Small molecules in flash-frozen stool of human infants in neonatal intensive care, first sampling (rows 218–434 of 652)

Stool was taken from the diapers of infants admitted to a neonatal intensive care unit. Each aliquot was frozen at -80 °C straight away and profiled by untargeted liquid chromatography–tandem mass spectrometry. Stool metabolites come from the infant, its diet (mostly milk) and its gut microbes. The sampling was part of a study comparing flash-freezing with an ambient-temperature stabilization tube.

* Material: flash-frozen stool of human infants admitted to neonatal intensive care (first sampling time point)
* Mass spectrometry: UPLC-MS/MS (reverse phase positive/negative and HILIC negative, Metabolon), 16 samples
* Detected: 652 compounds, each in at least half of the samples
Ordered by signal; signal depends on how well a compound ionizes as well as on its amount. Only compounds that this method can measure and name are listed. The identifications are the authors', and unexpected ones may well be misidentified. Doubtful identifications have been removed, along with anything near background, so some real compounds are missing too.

218. 5-Aminovaleric acid betaine
219. FA 17:1
220. N2,N2-Dimethylguanosine
221. PC 14:0_16:0
222. 5alpha-Pregnane-3beta,20alpha-diol disulfate
223. Imidazoleacetic acid
224. N5-Acetylornithine
225. FA 22:4
226. DG 18:0_20:4
227. 5alpha-Pregnane-diol disulfate
228. LPE P-18:0
229. Stearidonic acid
230. Histamine
231. Pyroglutamic acid
232. Pyridoxamine
233. Palmitoylethanolamide
234. 1-Methyl-4-imidazoleacetic acid
235. SM 18:1;O2/22:1 or SM 18:2;O2/22:0 or SM 16:1;O2/24:1
236. Taurine
237. 2-Hydroxy-3-methylbutyric acid
238. Nicotinic acid riboside
239. Pregnenolone sulfate
240. PC 18:0_20:4
241. 2-Dimethylamino-6-hydroxypurine
242. PC 18:1_18:2
243. PC 16:0_18:0
244. LacCer 18:1;O2/24:1
245. FA 22:5
246. CAR 18:0
247. Ascorbic acid 2-sulfate
248. Mevalonic acid
249. Glycerol
250. Oxalic acid
251. Pantoic acid
252. FA 12:1
253. CAR 10:0
254. Pyridoxal
255. 3'-Sialyllactose
256. 2,3-Dihydroxybutyric acid
257. Succinylcarnitine
258. N1,N8-Diacetylspermidine
259. Glycerophosphoethanolamine
260. Carotene diol
261. MG 14:0
262. SM 18:1;O2/23:0
263. 5-Aminopentanoic acid
264. DG 18:1_18:3
265. Caprylic acid
266. Oleoyl ethanolamide
267. DG 16:0_16:0
268. Cholesterol sulfate
269. 1-Ribosylimidazoleacetic acid
270. MG 18:2
271. Desmosterol
272. Lacto-N-fucopentaose V
273. 4-Guanidinobutanoic acid
274. 1-Methyluric acid
275. 3-Hydroxymyristic acid
276. SM 18:1;O2/14:0 or SM 16:1;O2/16:0
277. Quinolinic acid
278. Nonadecanoic acid
279. CAR 3:0
280. delta-Tocopherol
281. Lacto-N-fucopentaose II
282. Nicotinamide
283. Propionylglutamine
284. Stachydrine
285. LPE P-16:0
286. PC 16:0_20:3
287. CAR 18:3
288. Phytosphingosine
289. FA 22:2
290. Dehydrophytosphingosine
291. Picolinic acid
292. 3-Ureidopropionic acid
293. CAR 4:0
294. N-Acetylproline
295. beta-Alanine
296. 3-Amino-2-piperidone
297. 2,4-Dihydroxybutanoic acid
298. 2-Oxoarginine
299. Gly-Val
300. Orotic acid
301. HexCer 18:1;O2/18:0
302. 4-Ureidobutyric acid
303. Hercynine
304. PE 16:0_18:1
305. N1,N12-Diacetylspermine
306. SM 18:1;O2/18:1 or SM 18:2;O2/18:0
307. Phenyllactic acid
308. Dehydroepiandrosterone sulfate
309. Dimethylguanidino valeric acid
310. LPE 18:1
311. Pseudouridine
312. SPB 20:1;O2
313. 7-Ketocholesterol
314. Pyruvic acid
315. Indolelactic acid
316. Arabitol or Xylitol
317. Theobromine
318. 5'-Methylthioadenosine
319. N-Acetylalanine
320. Fumaric acid
321. SM 36:0;O2
322. Glycochenodeoxycholic acid 3-sulfate
323. DG 18:3_18:3
324. 2,3-Dihydroxyisovaleric acid
325. Pregnenediol sulfate
326. Nonanoic acid
327. LPC 18:2
328. Kynurenic acid
329. CAR 5:0
330. Val-Leu
331. Sulfolithocholylglycine
332. Ethylmalonic acid
333. Undecanoic acid
334. Theophylline
335. 5alpha-Pregnan-3beta,20beta-diol monosulfate
336. 5-Hydroxylysine
337. 1-Methyl-5-imidazolelactic acid
338. 25-Hydroxycholesterol sulfate
339. N6-Methyllysine
340. 1,7-Dimethyluric acid
341. Guanidinosuccinic acid
342. SM 38:2;O2
343. PC 18:2_18:2
344. N-Acetylhistamine
345. Xanthine
346. Pro-Gly
347. SM 41:2;O2
348. Cystathionine
349. 1-Methylinosine
350. Mead acid
351. FA 19:1
352. gamma-Glu-Leu
353. alpha-CEHC sulfate
354. Gly-Leu
355. LPI 18:0
356. CAR 5:0;DC
357. Trimethylamine N-oxide
358. PE P-18:0/20:4
359. Adenosine
360. beta-Sitosterol
361. SPB 16:0;O2
362. Inosine
363. Thioproline
364. Retinol
365. SM 35:1;O2
366. Palmitoylcholine
367. 13-HODE or 9-HODE
368. PC 16:0_22:6
369. N2-Acetylornithine
370. SM 33:1;O2
371. 2-Hydroxypalmitic acid
372. N-Acetyl-1-methylhistidine
373. SM 18:2;O2/16:0 or SM 18:1;O2/16:1
374. PE 16:0_18:2
375. SM 39:1;O2
376. Agmatine
377. Galactonic acid
378. Phenylacetylglutamine
379. N-Acetylcitrulline
380. CAR 16:0;OH
381. 2,3-Dihydroxy-2-methylbutanoic acid
382. N-Acetylphenylalanine
383. Glycocholic acid
384. PI 18:0_20:4
385. Tartaric acid
386. Galactosylhydroxylysine
387. epsilon-(gamma-Glutamyl)lysine
388. PC P-16:0/16:0
389. SM 18:0;O2/22:0
390. CAR 4:0;OH
391. LPC 16:1
392. SM 38:0;O2
393. 2-Oxoglutaramic acid
394. Pyridoxine
395. Saccharopine
396. CAR 8:0
397. Val-Gln
398. 3-Hydroxydodecanoic acid
399. 3,4-Dihydroxybutyric acid
400. beta-Cryptoxanthin
401. SM 18:0;O2/14:0
402. N-Acetyltaurine
403. Guanine
404. CAR 3:0;DC
405. 21-Hydroxypregnanolone monosulfate
406. Spermidine
407. N1-Methyl-2-pyridone-5-carboxamide
408. Kynurenine
409. alpha-Tocotrienol
410. 2-Keto-3-deoxygluconic acid
411. CAR 17:0
412. Ergothioneine
413. Tartronic acid
414. Cholic acid
415. 2-Hydroxy-4-(methylthio)butanoic acid
416. Hippuric acid
417. N6-Carboxymethyllysine
418. 2-Hydroxybutyric acid or 2-Hydroxyisobutyric acid
419. 1-Methyladenosine
420. 7-Methyluric acid
421. 2-Isopropylmalic acid
422. CAR 8:0;DC
423. Orotidine
424. SM 18:1;O2/16:0;O
425. Leu-Ala
426. 1-Pyrroline-5-carboxylic acid
427. Galactitol
428. Cytidine
429. Azelaic acid
430. Uridine
431. Pi-Methylimidazoleacetic acid
432. Malonic acid
433. Hydroxytrimethyllysine
434. Methylmalonic acid